Small molecules in cow manure and straw compost during the thermophilic phase (negative-ion LC-MS)

Cow manure mixed with straw was composted, and samples were taken on day 7, when microbial heat generation keeps the pile in its thermophilic phase. Piles with and without an added consortium of ammonia-oxidizing bacteria are pooled here. These bacteria convert ammonia to nitrite via ammonia monooxygenase. Metabolites were extracted in cold methanol and measured by untargeted UHPLC-MS/MS in negative ion mode.

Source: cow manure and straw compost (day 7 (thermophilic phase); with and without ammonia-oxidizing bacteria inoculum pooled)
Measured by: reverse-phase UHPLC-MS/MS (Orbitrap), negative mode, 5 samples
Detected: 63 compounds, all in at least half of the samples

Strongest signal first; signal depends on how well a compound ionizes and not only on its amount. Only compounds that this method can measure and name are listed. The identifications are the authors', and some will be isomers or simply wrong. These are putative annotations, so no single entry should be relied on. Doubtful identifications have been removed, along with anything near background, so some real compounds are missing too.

1. Malic acid
2. Gluconic acid
3. Deoxycholic acid
4. Citric acid
5. Trehalose
6. Azelaic acid
7. Lithocholic acid
8. N-Acetylglutamic acid
9. Mannose
10. Xanthine
11. Phenyllactic acid
12. Hypoxanthine
13. Thymidine
14. 3-Hydroxy-3-methylglutaric acid
15. 2-Oxoglutaric acid
16. Pantothenic acid
17. 2'-Deoxyinosine
18. Mannitol
19. 2-Isopropylmalic acid
20. Suberic acid
21. Uracil
22. 3-Methyl-2-oxobutanoic acid
23. Ferulic acid
24. 4-Ethylphenol
25. Dihydrocaffeic acid
26. Uridine
27. 3-Hydroxymyristic acid
28. Adenosine
29. Galacturonic acid
30. Caffeic acid
31. Quinic acid
32. Syringic acid
33. 4-Hydroxybenzaldehyde
34. 4-Pyridoxic acid
35. 2-Aminoadipic acid
36. Uric acid
37. Phenylpyruvic acid
38. Arachidic acid
39. N-Acetylglucosamine
40. Isocaproic acid
41. Aspartic acid
42. Tryptophan
43. 4-Acetamidobutanoic acid
44. Pentadecanoic acid
45. Glyceric acid
46. Ornithine
47. Malonic acid
48. Nonanoic acid
49. Riboflavin
50. Stearic acid
51. Guanosine
52. Capric acid
53. N-Acetylornithine
54. Inosine
55. Palmitic acid
56. Phe-Pro
57. Arginine
58. Xanthosine
59. MG 18:1
60. Linoleic acid
61. LPE 16:0
62. Lauric acid
63. Allantoin

Central carbon organic acids such as malic and citric acid rank high, alongside the secondary bile acids deoxycholic and lithocholic acid, which come from the cattle gut. Straw-derived phenolics, including ferulic, caffeic and syringic acid, are also detected.